# Quercetin 3-(6''-malonyl-glucoside)

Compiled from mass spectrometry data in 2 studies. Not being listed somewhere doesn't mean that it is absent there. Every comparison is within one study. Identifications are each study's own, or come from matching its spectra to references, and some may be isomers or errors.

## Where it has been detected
- flower (Dendrobium officinale) [1 study]
- root (Glycine max) [1 study]

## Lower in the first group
- roots of soybean (Glycine max) plants; salt stress vs untreated: 2.3-fold (n=4)